== Amino acids, polyamines and thiols in mock-infected African green monkey VeroFM kidney cells ==

VeroFM cells, an interferon-deficient African green monkey kidney line that is highly susceptible to SARS-CoV-2, were exposed for 24 hours to heat-inactivated virus as a mock infection. Amine-containing metabolites were derivatized with benzoyl chloride and measured by reverse-phase liquid chromatography with mass spectrometry against authentic standards. Extracts were heated to 70 °C to inactivate virus, a step that can oxidize labile thiols.

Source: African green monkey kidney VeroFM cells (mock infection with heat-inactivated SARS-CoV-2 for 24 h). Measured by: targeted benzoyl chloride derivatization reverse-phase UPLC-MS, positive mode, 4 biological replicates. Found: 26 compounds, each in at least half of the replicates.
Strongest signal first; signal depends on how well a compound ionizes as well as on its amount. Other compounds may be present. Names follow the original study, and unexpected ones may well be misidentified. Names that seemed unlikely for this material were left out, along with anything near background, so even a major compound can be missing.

rank	molecule
1	Spermidine
2	Putrescine
3	Lysine
4	Glutamic acid
5	Glutamine
6	Taurine
7	Arginine
8	2-Aminobutyric acid
9	Ornithine
10	beta-Alanine
11	Glutathione
12	5'-Methylthioadenosine
13	Glucose
14	Cys-Gly
15	Creatine
16	Aspartic acid
17	N-Acetylputrescine
18	Alanine
19	Asparagine
20	Threonine
21	S-Adenosylmethionine
22	Serine
23	Citrulline
24	gamma-Glu-Cys
25	S-Adenosylhomocysteine
26	GABA

The polyamines spermidine and putrescine rank among the strongest signals, alongside lysine, glutamic acid, glutamine and taurine. Because benzoyl derivatization adds a tag to each amine group, compounds with several amines, such as polyamines, may respond more strongly than their amounts alone would suggest.